Title: Free volatile compounds in Merlot wine from fully irrigated vines

Merlot grapes (Vitis vinifera) from fully irrigated vines grown under an open-sided plastic cover were microvinified with skins and seeds, fermented with a commercial Saccharomyces cerevisiae strain and aged without malolactic fermentation. Wines from two seasons were analysed. The free (non-glycosylated) volatile fraction was isolated by solid-phase extraction and measured by GC-MS/MS.

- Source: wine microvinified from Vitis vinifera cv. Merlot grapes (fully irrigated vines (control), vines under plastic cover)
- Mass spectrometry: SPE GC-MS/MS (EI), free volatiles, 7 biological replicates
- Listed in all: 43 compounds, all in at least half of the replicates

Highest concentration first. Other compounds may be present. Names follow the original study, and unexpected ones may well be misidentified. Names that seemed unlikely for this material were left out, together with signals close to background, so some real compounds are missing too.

- Acetic acid
- Diethyl succinate
- Tyrosol
- Isoamyl alcohol
- Monoethyl succinate
- Butyric acid
- Caprylic acid
- 3-(Methylthio)-1-propanol
- Hexyl acetate
- 2-Phenylethanol
- Capric acid
- 2,3-Butanediol
- 1-Hexanol
- Caproic acid
- Ethyl lactate
- Pantolactone
- Isovaleric acid
- Ethyl hexanoate
- Benzyl alcohol
- Ethyl decanoate
- Isoamyl acetate
- Diethyl malate
- Apocynin
- Benzaldehyde
- Ethyl butyrate
- 5-Ethoxydihydro-2(3H)-furanone
- 1-Octen-3-ol
- Vanillin
- 2-Methoxy-4-vinylphenol
- Isobutyric acid
- Phenethyl acetate
- trans-3-Hexen-1-ol
- Citronellol
- 2-Hexen-1-ol
- Ethyl octanoate
- Acetoin
- Guaiacol
- Geranic acid
- Tryptophol
- Linalool
- p-Cymene
- cis-3-Hexen-1-ol
- cis-Linalool oxide

Yeast fermentation products lead the list: acetic acid, diethyl succinate, tyrosol, isoamyl alcohol and monoethyl succinate. Grape-derived terpenes such as linalool and citronellol sit near the bottom. They are expressed against a single internal standard rather than calibrated compound by compound, so the order between unrelated compounds is approximate.